== Root metabolites of white peony (Paeonia lactiflora) across four autumn samplings in monocropping and tea intercropping, positive-ion LC-MS ==

White peony is grown for its medicinal roots, which contain paeoniflorin, paeonol and gallotannins. Plants in a Jiangxi field were grown alone or intercropped with tea, and roots were sampled every 20 days from September 2025 at four time points. Root extracts were profiled by untargeted reversed-phase LC-MS in positive ion mode.

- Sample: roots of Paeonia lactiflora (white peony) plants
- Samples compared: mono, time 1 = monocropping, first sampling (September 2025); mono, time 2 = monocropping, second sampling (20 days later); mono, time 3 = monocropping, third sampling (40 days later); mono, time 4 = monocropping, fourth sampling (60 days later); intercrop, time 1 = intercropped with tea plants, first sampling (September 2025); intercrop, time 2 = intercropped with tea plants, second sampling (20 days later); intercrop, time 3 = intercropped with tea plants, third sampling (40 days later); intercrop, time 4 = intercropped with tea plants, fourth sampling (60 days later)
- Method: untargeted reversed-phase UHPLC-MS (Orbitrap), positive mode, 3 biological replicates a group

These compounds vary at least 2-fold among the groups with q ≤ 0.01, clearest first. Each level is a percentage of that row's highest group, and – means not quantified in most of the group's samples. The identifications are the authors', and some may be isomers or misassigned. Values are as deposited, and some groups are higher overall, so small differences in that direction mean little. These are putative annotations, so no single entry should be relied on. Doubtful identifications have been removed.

name,"mono, time 1","mono, time 2","mono, time 3","mono, time 4","intercrop, time 1","intercrop, time 2","intercrop, time 3","intercrop, time 4"
Arginine,100,14,<1,17,26,31,50,<1
Paeonol,45,13,10,8,8,100,55,2
Glutamine,46,8,1,2,14,27,100,2
Proline,100,14,5,16,88,59,86,6
Methionine,100,12,5,24,41,47,43,11
Histidine,64,8,4,34,46,31,100,25
Pantothenic acid,100,53,18,2,62,29,4,11
Tyrosine,100,61,12,45,96,99,76,26
Nicotinamide,14,32,13,10,52,100,9,22
"1,2,6-Tri-O-galloyl-beta-D-glucose",17,22,37,34,41,15,18,100
LPE 18:1,75,82,49,16,58,100,44,25
Ascorbic acid,19,36,41,30,29,13,12,100
Lysine,100,7,6,19,38,55,74,13
5'-Methylthioadenosine,43,17,30,50,34,55,100,13
MG 18:1,46,50,13,10,57,100,48,20
PI 18:2,11,82,68,17,55,100,21,16
Lactiflorin,100,81,69,40,72,38,47,25
MG 18:2,30,75,55,29,51,100,66,71
Phenylalanine,36,30,23,58,40,100,58,60
Methyl gallate,39,33,73,100,39,28,38,38
MG 18:3,31,72,67,30,60,100,68,56
Threonine,100,27,20,23,68,82,77,29
LPC 18:1,96,81,41,33,72,100,90,43
Glucose 1-phosphate,51,21,46,53,88,52,94,100
Isoleucine,55,53,27,63,53,65,57,100
Leucine,48,43,33,78,72,88,100,95
Valine,58,33,25,70,68,57,100,52
LPC 18:3,58,100,64,41,55,84,55,63
Epicatechin,57,88,52,78,52,44,55,100
Guanosine,30,66,70,16,37,60,100,17
Phytosphingosine,45,100,69,60,84,59,91,61
Aspartic acid,86,33,31,100,48,26,89,13
Betulinic acid,76,100,52,38,55,97,42,75
Adenosine,17,87,55,55,53,58,100,52

Arginine, lysine, methionine, threonine and pantothenic acid are highest at the first monocropping sampling, and arginine falls to near the detection floor at the third monocropping and fourth intercropping samplings. Trigalloylglucose and ascorbic acid peak at the last intercropping sampling, while several monoacylglycerols and lysophospholipids peak at the second. Different plants were dug at each date, so field and plant-to-plant variation contribute to the time differences.